Title: PE P-36:0

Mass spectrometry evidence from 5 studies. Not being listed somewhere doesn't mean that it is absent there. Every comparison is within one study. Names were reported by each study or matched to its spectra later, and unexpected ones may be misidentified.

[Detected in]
* skeletal muscle (Homo sapiens) | 1 study
* heart left ventricle (Homo sapiens) | 1 study
* breast milk (Homo sapiens) | 1 study
* heart (Mus musculus) | 1 study
* brown adipose tissue (Mus musculus) | 1 study